**Small molecules in cow milk immediately after inoculation with Lactococcus lactis kefir isolates**

Cow milk was inoculated with Lactococcus lactis strains isolated from kefir grains and sampled at once, before any fermentation at 30 °C. L. lactis is a lactic acid bacterium that ferments milk sugar to lactate. Metabolites were measured by flow-injection mass spectrometry in negative mode and annotated by accurate mass only.

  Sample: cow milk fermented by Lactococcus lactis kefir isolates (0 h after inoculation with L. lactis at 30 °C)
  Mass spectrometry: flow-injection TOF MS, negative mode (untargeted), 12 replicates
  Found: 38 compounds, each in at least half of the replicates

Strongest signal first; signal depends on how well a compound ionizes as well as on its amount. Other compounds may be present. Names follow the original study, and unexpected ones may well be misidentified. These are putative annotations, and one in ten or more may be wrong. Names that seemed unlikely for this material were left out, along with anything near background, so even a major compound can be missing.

  Glucose 6-phosphate
  Glucose
  Hippuric acid
  Glycerophosphoethanolamine
  Uric acid
  Orotic acid
  3-Methyl-2-oxobutanoic acid
  Malic acid
  Pantothenic acid
  Lactic acid
  N-Acetylneuraminic acid
  Glutamic acid
  Gluconic acid
  Acetic acid
  Caprylic acid
  Creatinine
  Succinic acid
  Pyruvic acid
  Glycerol 3-phosphate
  3-Phosphoglyceric acid
  Leucine
  3-Hydroxybutyric acid
  Ketoleucine
  Allantoin
  Phosphoenolpyruvic acid
  Inosine
  Aspartic acid
  Lysine
  2-Oxoglutaric acid
  Proline
  Phenylalanine
  Riboflavin
  Glutamine
  Ornithine
  Arginine
  2-Isopropylmalic acid
  Tryptophan
  AMP

The profile is dominated by milk components such as sugars, sugar phosphates, hippuric acid, orotic acid and N-acetylneuraminic acid, as expected for milk that has not yet been fermented. Isomers cannot be distinguished by this method.